## TG 57:7

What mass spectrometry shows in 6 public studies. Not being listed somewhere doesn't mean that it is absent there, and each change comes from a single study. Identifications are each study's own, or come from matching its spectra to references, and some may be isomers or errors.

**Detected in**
  adult (Caenorhabditis elegans) [1 study]
  Huh7 cells (Homo sapiens) [1 study]
  breast milk (Homo sapiens) [1 study]
  esophageal squamous cell carcinoma cells (Homo sapiens) [1 study]
  monocyte-derived macrophages (Homo sapiens with Mycobacterium tuberculosis) [1 study]
  ovary (Mytilus edulis) [1 study]
  testis (Mytilus edulis) [1 study]

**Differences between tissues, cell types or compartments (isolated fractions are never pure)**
  Mytilus edulis | ovary vs testis | 2.2× higher (n=43)